Metabolites detected in untreated Microcystis aeruginosa cell pellets (strains FACHB-905 and FACHB-526)

Cultures of the bloom-forming cyanobacterium Microcystis aeruginosa were grown for 120 h without added pollutants. They served as controls in a study of the toxin microcystin-LR and the fluoroquinolone antibiotic norfloxacin. Cells were pelleted and extracted with cold methanol–acetonitrile for untargeted LC-MS in negative ion mode. Two strains were sampled: FACHB-905, which produces much microcystin, and FACHB-526, which produces little.

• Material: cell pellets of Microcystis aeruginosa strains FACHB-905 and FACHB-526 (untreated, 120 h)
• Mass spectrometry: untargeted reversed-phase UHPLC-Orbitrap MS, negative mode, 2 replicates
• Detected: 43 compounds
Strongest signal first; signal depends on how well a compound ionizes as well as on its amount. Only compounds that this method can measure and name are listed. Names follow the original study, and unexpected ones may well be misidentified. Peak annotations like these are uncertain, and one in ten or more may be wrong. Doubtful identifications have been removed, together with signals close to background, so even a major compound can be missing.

| Molecule | Detected in |
| --- | --- |
| LPG 16:0 | 2/2 |
| Microcystin LR | 2/2 |
| Citric acid | 2/2 |
| Sedoheptulose 7-phosphate | 2/2 |
| Glutathione disulfide | 2/2 |
| AMP | 2/2 |
| Glutamic acid | 2/2 |
| Inosine | 2/2 |
| Uridine | 2/2 |
| Guanosine | 2/2 |
| UMP | 2/2 |
| UDP-N-acetylmuramic acid | 2/2 |
| Succinic acid | 2/2 |
| LPG 18:1 | 2/2 |
| Malic acid | 2/2 |
| N-Acetylglutamic acid | 2/2 |
| GMP | 2/2 |
| dAMP | 2/2 |
| Xanthosine | 2/2 |
| Phenylalanine | 2/2 |
| Xylulose 5-phosphate | 2/2 |
| Xanthine | 2/2 |
| Pheophorbide A | 2/2 |
| Biliverdin | 2/2 |
| dCMP | 2/2 |
| Tryptophan | 2/2 |
| Glutamine | 2/2 |
| Glycerophosphoric acid | 2/2 |
| 6-Phosphogluconic acid | 2/2 |
| S-Adenosylhomocysteine | 2/2 |
| 1-Deoxyxylulose 5-phosphate | 2/2 |
| Threonine | 2/2 |
| N-Acetylglucosamine 6-phosphate | 2/2 |
| Xanthosine 5'-monophosphate | 2/2 |
| Glyceric acid | 2/2 |
| Diaminopimelic acid | 2/2 |
| Aconitic acid | 2/2 |
| Phenylpyruvic acid | 2/2 |
| dTDP-rhamnose | 1/2 |
| UDP-N-Acetylmuramoyl-alanyl-glutamate | 2/2 |
| Glucosamine 6-phosphate | 2/2 |
| Pantothenic acid | 2/2 |
| Citrulline | 1/2 |

The list carries clear bacterial and photosynthetic signatures. These include peptidoglycan precursors (UDP-N-acetylmuramic acid, its alanyl-glutamate derivative and diaminopimelic acid), pentose phosphate and Calvin cycle sugar phosphates such as sedoheptulose 7-phosphate and xylulose 5-phosphate, and the tetrapyrroles pheophorbide A and biliverdin. Microcystin-LR ranks high, but the samples combine a high-producing and a low-producing strain, so its level reflects a mixture of the two.